## Saccharin

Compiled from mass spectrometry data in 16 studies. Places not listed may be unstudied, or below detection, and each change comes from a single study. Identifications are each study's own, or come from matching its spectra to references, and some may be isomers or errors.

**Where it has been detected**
  blood plasma (Homo sapiens) — 6 studies
  urine (Homo sapiens) — 5 studies
  blood serum (Homo sapiens) — 4 studies
  bronchial epithelial lining fluid (Homo sapiens) — 1 study
  feces (Homo sapiens) — 1 study